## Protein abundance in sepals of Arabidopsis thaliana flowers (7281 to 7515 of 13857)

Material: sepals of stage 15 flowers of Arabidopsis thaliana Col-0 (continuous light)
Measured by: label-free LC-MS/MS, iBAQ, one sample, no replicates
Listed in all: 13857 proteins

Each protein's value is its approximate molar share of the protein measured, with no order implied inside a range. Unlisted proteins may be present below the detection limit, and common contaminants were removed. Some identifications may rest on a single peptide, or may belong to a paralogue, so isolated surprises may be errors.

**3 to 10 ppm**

| gene | protein |
| --- | --- |
| AAF | Senescence-associated protein AAF, chloroplastic |
| ABCF5 | ABC transporter F family member 5 |
| AERO2 | Endoplasmic reticulum oxidoreductin-2 |
| AFB3 | Protein AUXIN SIGNALING F-BOX 3 |
| AHA5 | ATPase 5, plasma membrane-type |
| AHK3 | Histidine kinase 3 |
| ALMT5 | Aluminum-activated malate transporter 5 |
| ARF2 | Auxin response factor 2 |
| ARI5 | Probable E3 ubiquitin-protein ligase ARI5 |
| ARI8 | Probable E3 ubiquitin-protein ligase ARI8 |
| ASK8 | Shaggy-related protein kinase theta |
| At1g02160 | CHCH domain-containing protein |
| At1g02890 | AAA+ ATPase domain-containing protein |
| At1g03210 | Uncharacterized protein |
| At1g05430 | Uncharacterized protein At1g05430 |
| At1g05960 | ARM repeat superfamily protein |
| At1g06630 | F-box/LRR-repeat protein At1g06630 |
| AT1G09710 |  |
| At1g09880 | rhamnogalacturonan endolyase |
| At1g10350 | J domain-containing protein |
| At1g13730 | At1g13730 |
| At1g15400 | Uncharacterized protein At1g15400 |
| At1g15790 | F7H2.13 protein |
| At1g17130 | Splicing factor YJU2 |
| At1g18610 | Galactose oxidase/kelch repeat superfamily protein |
| At1g22180 | CRAL-TRIO domain-containing protein |
| At1g22930 | T-complex protein 11 |
| At1g24570 | Transmembrane protein, putative (DUF707) |
| At1g27000 | At1g27000/T7N9_6 |
| At1g27435 | Uncharacterized protein |
| At1g30680 | Twinkle homolog protein, chloroplastic/mitochondrial |
| At1g31130 | Polyadenylate-binding protein 1-B-binding protein |
| At1g33050 | Uncharacterized protein |
| At1g48970 | Translation initiation factor eIF2B subunit delta |
| At1g56440 | TPR5 |
| At1g61690 | At1g61690 |
| At1g68140 | Uncharacterized protein |
| At1g71070 | At1g71070/F23N20_6 |
| At1g73885 | AT-rich interactive domain protein |
| At1g75030 | TLP-3 |
| At1g75130 | Putative cytochrome P450 |
| At1g75760 | ER lumen protein retaining receptor family protein |
| At2g01070 | Lung seven transmembrane receptor family protein |
| At2g02730 | (thale cress) hypothetical protein |
| At2g05260 | (thale cress) hypothetical protein |
| At2g15900 | Sorting nexin-13 |
| At2g17540 | At2g17540 |
| At2g18690 | Transmembrane protein |
| At2g21860 | At2g21860/F7D8.18 |
| At2g27900 | AT2G27900 protein |
| At2g29070 | At2g29070 |
| At2g31740 | S-adenosyl-L-methionine-dependent methyltransferases superfamily protein |
| At2g33180 | (thale cress) hypothetical protein |
| At2g38430 | DUF7903 domain-containing protein |
| At2g42975 | (thale cress) hypothetical protein |
| At2g44710 | RNA-binding (RRM/RBD/RNP motifs) family protein |
| At2g46560 | Uncharacterized protein At2g46560 |
| At3g03940 | Putative casein kinase |
| At3g06040 | Ribosomal protein L12/ ATP-dependent Clp protease adaptor protein ClpS family protein |
| At3g06270 | Probable protein phosphatase 2C 35 |
| At3g06310 | NADH dehydrogenase [ubiquinone] 1 alpha subcomplex subunit 8-A |
| At3g07030 | Alba DNA/RNA-binding protein |
| At3g07565 | Myb-like domain-containing protein |
| At3g08620 | KH domain-containing protein At3g08620 |
| At3g11530 | Vacuolar protein sorting 55 (VPS55) family protein |
| At3g12590 | Uncharacterized protein |
| At3g15160 | AP-5 complex subunit zeta-1 |
| At3g16150 | Probable isoaspartyl peptidase/L-asparaginase 2 |
| At3g17340 | ARM repeat superfamily protein |
| At3g23900 | RNA recognition motif (RRM)-containing protein |
| At3g29130 | KxDL motif protein |
| At3g29170 | (thale cress) hypothetical protein |
| At3g47940 | (thale cress) hypothetical protein |
| At3g50860 | AP-3 complex subunit sigma |
| At3g55600 | At3g55600 |
| At3g58760 | Integrin-linked protein kinase family |
| At3g59630 | 2-(3-amino-3-carboxypropyl)histidine synthase subunit 2 |
| At4g01650 | Polyketide cyclase / dehydrase and lipid transport protein |
| At4g01935 | Insulin-induced protein |
| At4g01995 | Beta-carotene isomerase D27 |
| At4g04190 | Transmembrane protein |
| At4g04614 | At4g04614 |
| At4g10970 | Ribosome maturation factor |
| At4g11800 | Uncharacterized protein AT4g11800 |
| At4g17280 | Cytochrome b561 and DOMON domain-containing protein At4g17280 |
| At4g20720 | GD3B |
| At4g22490 | RCc3-like protein |
| At4g24175 | Uncharacterized protein |
| At4g24270 | RRM domain-containing protein |
| At4g26390 | Probable pyruvate kinase, cytosolic isozyme |
| At4g26480 | KH domain-containing protein At4g26480 |
| At4g27270 | Probable NAD(P)H dehydrogenase (quinone) FQR1-like 1 |
| At4g31250 | Probable LRR receptor-like serine/threonine-protein kinase At4g31250 |
| At4g31930 | Mitochondrial glycoprotein family protein |
| At4g33140 | AT4g33140/F4I10_70 |
| At4g38640 | Choline transporter-like protein |
| At5g04520 | 3-oxoacyl-[acyl-carrier-protein] synthase-like protein |
| AT5G05060 |  |
| At5g07490 | Transmembrane protein |
| At5g07960 | Protein Asterix |
| At5g11970 | ABC family ABC transporter, putative (DUF3511) |
| At5g16930 | AAA+ ATPase domain-containing protein |
| AT5G17900 |  |
| At5g19151 | Uncharacterized protein |
| At5g19850 | AB hydrolase-1 domain-containing protein |
| At5g27820 | (thale cress) hypothetical protein |
| AT5G35690 |  |
| At5g41940 | Rab-GAP TBC domain-containing protein |
| AT5G44000 | GST C-terminal domain-containing protein |
| At5g44600 | S-adenosyl-L-methionine-dependent methyltransferases superfamily protein |
| At5g45510 | Probable disease resistance protein At5g45510 |
| At5g46850 | Phosphatidylinositol-glycan biosynthesis class X-like protein |
| AT5G50310 |  |
| At5g51140 | RNA pseudouridine synthase 7 |
| At5g55140 | Large ribosomal subunit protein uL30m |
| At5g55640 | (thale cress) hypothetical protein |
| At5g58020 | (thale cress) hypothetical protein |
| At5g58190 | YTH domain-containing family protein |
| At5g61260 | Calmodulin-binding domain-containing protein |
| ATG18G | Autophagy-related protein 18g |
| ATR3 | NADPH-dependent diflavin oxidoreductase 1 |
| BGAL5 | Beta-galactosidase 5 |
| BHLH3 | Transcription factor bHLH3 |
| BLH10 | BEL1-like homeodomain protein 10 |
| BLI | Protein BLISTER |
| BRIZ2 | BRAP2 RING ZnF UBP domain-containing protein 2 |
| CAN2 | Staphylococcal-like nuclease CAN2 |
| CCC1 | Cation-chloride cotransporter 1 |
| CCZ1A | Vacuolar fusion protein CCZ1 homolog A |
| CER16 | Protein ECERIFERUM 16 |
| CKA1 | Casein kinase II subunit alpha-1 |
| CPK28 | Calcium-dependent protein kinase 28 |
| CPSF30 | 30-kDa cleavage and polyadenylation specificity factor 30 |
| CRWN2 | Protein CROWDED NUCLEI 2 |
| CTPA3 | Carboxyl-terminal-processing peptidase 3, chloroplastic |
| CYP63 | Peptidyl-prolyl cis-trans isomerase CYP63 |
| CYP71B13 | Cytochrome P450 71B13 |
| CYP71B19 | Cytochrome P450 71B19 |
| CYP71B5 | Cytochrome P450 71B5 |
| CYP95 | Peptidyl-prolyl cis-trans isomerase CYP95 |
| CYP98A8 | Cytochrome P450 98A8 |
| D6PKL1 | Serine/threonine-protein kinase D6PKL1 |
| DOX2 | Alpha-dioxygenase 2 |
| DRT111 | DNA-damage-repair/toleration protein 111 |
| DTX37 | Protein DETOXIFICATION 37 |
| EDA2 | Probable serine protease EDA2 |
| ENODL6 | Early nodulin-like protein 6 |
| EPS1 | Protein ENHANCED PSEUDOMONAS SUSCEPTIBILITY 1 |
| FAO3 | Long-chain-alcohol oxidase FAO3 |
| FIE | Polycomb group protein FERTILIZATION-INDEPENDENT ENDOSPERM |
| FLY1 | Transmembrane E3 ubiquitin-protein ligase FLY1 |
| FPA | Flowering time control protein FPA |
| GALT6 | Hydroxyproline O-galactosyltransferase GALT6 |
| GH3.4 | Indole-3-acetic acid-amido synthetase GH3.4 |
| GID1C | Gibberellin receptor GID1C |
| GK-2 | Guanylate kinase 2 |
| GPDHC1 | Glycerol-3-phosphate dehydrogenase [NAD(+)] GPDHC1, cytosolic |
| GT7 | Putative glycosyltransferase 7 |
| HPAT3 | Hydroxyproline O-arabinosyltransferase 3 |
| HRD1A | ERAD-associated E3 ubiquitin-protein ligase HRD1A |
| IAN13 | Immune-associated nucleotide-binding protein 13 |
| ILP1 | Transcriptional repressor ILP1 |
| IPS2 | Inositol-3-phosphate synthase isozyme 2 |
| IRX10 | Probable beta-1,4-xylosyltransferase IRX10 |
| L2HGDH | L-2-hydroxyglutarate dehydrogenase, mitochondrial |
| LPAT5 | Probable 1-acyl-sn-glycerol-3-phosphate acyltransferase 5 |
| LSG1-2 | GTPase LSG1-2 |
| LTPG11 | Non-specific lipid transfer protein GPI-anchored 11 |
| MAMYB | Transcription factor MAMYB |
| MED10B | Mediator of RNA polymerase II transcription subunit 10b |
| MEE40 | Pentatricopeptide repeat-containing protein At3g53700, chloroplastic |
| MENG | 2-phytyl-1,4-beta-naphthoquinone methyltransferase, chloroplastic |
| ML1 | Protein MEI2-like 1 |
| MOS1 | Protein MODIFIER OF SNC1 1 |
| MPK15 | Mitogen-activated protein kinase 15 |
| MPK16 | Mitogen-activated protein kinase 16 |
| MSL5 | Mechanosensitive ion channel protein 5 |
| MT2A | Metallothionein-like protein 2A |
| NAC055 | NAC domain-containing protein 55 |
| NADKC | Calmodulin calcium-dependent NAD kinase |
| NAGS1 | Probable amino-acid acetyltransferase NAGS1, chloroplastic |
| NET1A | Protein NETWORKED 1A |
| NF-YB11 | DNA polymerase II subunit B4 |
| NPY5 | Phototropic-responsive NPH3 family protein NPY5 |
| NRP2 | NAP1-related protein 2 |
| NSL1 | MACPF domain-containing protein NSL1 |
| NTMC2T6.1 | C2 domain-containing protein At1g53590 |
| NUP43 | Nuclear pore complex protein NUP43 |
| OCT3 | Organic cation/carnitine transporter 3 |
| OCT5 | Organic cation/carnitine transporter 5 |
| OSCA1.2 | Hyperosmolality-gated Ca2+ permeable channel 1.2 |
| PAP27 | Probable inactive purple acid phosphatase 27 |
| PAT08 | Protein S-acyltransferase 8 |
| PAT10 | Protein S-acyltransferase 10 |
| PBL19 | Probable serine/threonine-protein kinase PBL19 |
| PCO5 | Plant cysteine oxidase 5 |
| PDP2 | PWWP domain-containing protein 2 |
| PEX6 | Peroxisomal ATPase PEX6 |
| PHT1-6 | Probable inorganic phosphate transporter 1-6 |
| PHYL1.1 | Phytolongin Phyl1.1 |
| PIP5K8 | Phosphatidylinositol 4-phosphate 5-kinase 8 |
| PMEI6 | Pectinesterase inhibitor 6 |
| POLA2 |  |
| PRT6 | E3 ubiquitin-protein ligase PRT6 |
| PTB | Polypyrimidine tract-binding protein homolog 1 |
| PUMP3 | Mitochondrial uncoupling protein 3 |
| RABA5D | Ras-related protein RABA5d |
| RCF3 | RNA-binding KH domain-containing protein RCF3 |
| RDL3 | Probable cysteine protease RDL3 |
| RDM4 | RNA-directed DNA methylation 4 |
| RER1C | Protein RER1C |
| RH5 | DEAD-box ATP-dependent RNA helicase 5 |
| RPH1 | Protein RESISTANCE TO PHYTOPHTHORA 1, chloroplastic |
| RRP6L2 | Protein RRP6-like 2 |
| RUS6 | Protein root UVB sensitive 6 |
| SAC3 | Phosphoinositide phosphatase SAC3 |
| SD18 | Receptor-like serine/threonine-protein kinase SD1-8 |
| SFH3 | Phosphatidylinositol/phosphatidylcholine transfer protein SFH3 |
| SKIP1 | F-box protein SKIP1 |
| SOV | Inactive exonuclease DIS3L2 |
| SP1L2 | Protein SPIRAL1-like 2 |
| SRF8 | Protein STRUBBELIG-RECEPTOR FAMILY 8 |
| SRFR1 | Suppressor of RPS4-RLD 1 |
| SSL6 | Protein STRICTOSIDINE SYNTHASE-LIKE 6 |
| SUN3 | SUN domain-containing protein 3 |
| SYP42 | Syntaxin-42 |
| TAF5 | Transcription initiation factor TFIID subunit 5 |
| TBL14 | Protein trichome birefringence-like 14 |
| TBL5 | Protein trichome birefringence-like 5 |
| TBP2 | TATA-box-binding protein 2 |
| TOM3 | Tobamovirus multiplication protein 3 |
| UCH1 | Ubiquitin carboxyl-terminal hydrolase |
| VAMP724 | Vesicle-associated membrane protein 724 |
| YAK1 | Dual specificity protein kinase YAK1 homolog |
| YY1 | Zinc finger transcription factor YY1 |